TG 48:6

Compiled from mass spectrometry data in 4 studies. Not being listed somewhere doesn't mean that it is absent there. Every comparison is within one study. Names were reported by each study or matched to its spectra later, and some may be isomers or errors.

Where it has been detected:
- cultured cells (Chaetoceros tenuissimus)	1 study
- breast milk (Homo sapiens)	1 study
- ovary (Mytilus edulis)	1 study
- testis (Mytilus edulis)	1 study
- ocean water column (microbial community)	1 study

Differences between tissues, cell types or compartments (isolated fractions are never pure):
- Mytilus edulis; ovary vs testis: 5.3× higher (n=43)